Gln-Arg

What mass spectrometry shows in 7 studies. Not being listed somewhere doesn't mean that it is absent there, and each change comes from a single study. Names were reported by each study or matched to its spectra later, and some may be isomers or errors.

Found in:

jejunum (Bos grunniens): 1 study
jejunum (Bos grunniens with Escherichia coli): 1 study
jejunum (Bos grunniens with Escherichia coli with Pediococcus pentosaceus): 1 study
liver (Eleutheronema tetradactylum): 1 study
cecal contents (Gallus gallus): 1 study
feces (Homo sapiens): 1 study
liver (Mus musculus): 1 study
BV-2 cells (Mus musculus): 1 study
colon (Rattus norvegicus): 1 study